Title: TG 17:0_34:3

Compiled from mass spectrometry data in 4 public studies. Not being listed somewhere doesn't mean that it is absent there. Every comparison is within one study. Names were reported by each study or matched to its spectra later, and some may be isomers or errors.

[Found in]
blood serum (Homo sapiens)  1 study
blood plasma (Homo sapiens)  1 study
breast cancer cell lines (Homo sapiens)  1 study
EO771 cells (Mus musculus)  1 study

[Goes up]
mouse EO771 breast cancer cells; palmitoleic acid (5 µM, 2 days) vs DMSO: 5-fold (n=3)